Title: Extracellular metabolites of an engineered malate-producing Saccharomyces cerevisiae strain compared with wild type

Culture supernatants of Saccharomyces cerevisiae CEN.PK strains grown in glucose minimal medium were analysed by targeted GC-MS. The producer strain comes from a model-designed chassis that lacks the serine biosynthesis genes SER3 and SER33, which makes it need glycine, and ZWF1, which encodes the first enzyme of the oxidative pentose phosphate pathway. Malate-specific disruptions of the TCA cycle were then added to this chassis. The producer was grown with glycine added to the medium and the wild type without it.

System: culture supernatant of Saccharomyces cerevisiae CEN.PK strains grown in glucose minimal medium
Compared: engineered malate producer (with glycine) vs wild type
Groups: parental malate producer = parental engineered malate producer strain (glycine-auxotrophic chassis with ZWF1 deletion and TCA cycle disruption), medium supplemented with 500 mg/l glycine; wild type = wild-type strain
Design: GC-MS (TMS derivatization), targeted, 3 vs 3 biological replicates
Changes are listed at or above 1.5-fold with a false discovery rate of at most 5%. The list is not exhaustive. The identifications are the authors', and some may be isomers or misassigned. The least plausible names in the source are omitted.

Of 16 compounds compared, 2 were higher and none lower in “parental malate producer” than in “wild type”.

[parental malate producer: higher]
Fumaric acid: 82×, q=0.002.

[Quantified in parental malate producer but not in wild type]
Succinic acid: 3/3 replicates.

Fumarate and succinate, two TCA-cycle dicarboxylic acids next to malate, are higher in the producer's medium, and succinate was not detected in the wild-type supernatant. This fits the chassis design, which diverts carbon towards these acids. Only the producer's medium contained added glycine, so the two cultures also differed in their starting medium.